Milk metabolites in long-lived dairy cows with high versus low milk yield (negative-ion LC-MS)

Long-lived dairy cows were grouped by whether their milk yield stayed high or low, and milk pooled over each day's milkings was profiled by untargeted reverse-phase LC-MS in negative ion mode. The study asked how rumen and hindgut microbes, through metabolites reaching the blood, relate to sustained productivity.

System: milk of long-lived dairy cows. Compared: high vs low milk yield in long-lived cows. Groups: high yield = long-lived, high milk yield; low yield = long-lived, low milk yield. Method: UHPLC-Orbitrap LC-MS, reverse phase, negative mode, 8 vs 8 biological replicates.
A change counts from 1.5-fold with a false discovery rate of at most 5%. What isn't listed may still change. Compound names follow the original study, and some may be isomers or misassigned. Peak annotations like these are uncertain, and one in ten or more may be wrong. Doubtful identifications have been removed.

Of 56 compounds compared, 2 were higher and 1 lower in “high yield” than in “low yield”.

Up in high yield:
name	fold
LPE 16:1	2.4×
LPE 20:4	2×

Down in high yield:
compound	fold
PI 18:0_20:4	1.6×

Three phospholipid species pass the test: two lysophosphatidylethanolamines (16:1 and 20:4) are higher in milk from high-yielding cows, while a phosphatidylinositol carrying arachidonic acid is lower. The cows were grouped by yield alone, so other differences between animals may contribute.